== Negative-mode metabolites in peanut rhizosphere soil: peanut–oilseed rape rotation versus peanut monoculture ==

Rhizosphere soil was brushed from the roots of flowering peanut (Arachis hypogaea) plants in a field trial on acidic red soil in subtropical China. There the plants had been grown for eight years either as a continuous monoculture or in rotation with oilseed rape (Brassica campestris) in the winter season. Metabolites were extracted from freeze-dried soil and profiled by untargeted reverse-phase liquid chromatography–tandem mass spectrometry in negative ion mode, with compounds annotated by spectral library matching.

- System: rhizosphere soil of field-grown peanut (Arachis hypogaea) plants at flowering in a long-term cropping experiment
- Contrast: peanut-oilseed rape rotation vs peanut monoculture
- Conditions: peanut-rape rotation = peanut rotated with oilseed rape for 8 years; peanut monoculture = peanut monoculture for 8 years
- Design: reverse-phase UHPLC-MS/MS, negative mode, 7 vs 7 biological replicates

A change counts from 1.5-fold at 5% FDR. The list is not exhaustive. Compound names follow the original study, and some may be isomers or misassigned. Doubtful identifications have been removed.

Of 15 compounds compared, 1 was higher and none lower in “peanut-rape rotation” than in “peanut monoculture”.

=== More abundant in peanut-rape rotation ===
- Formononetin  5.8-fold, 7/7 agree

Formononetin is an O-methylated isoflavone made by legumes, so it plausibly comes from the peanut roots themselves. Its elevation was carried mainly by some of the rotation plots, not all of them. The identification is a putative library match from an untargeted survey.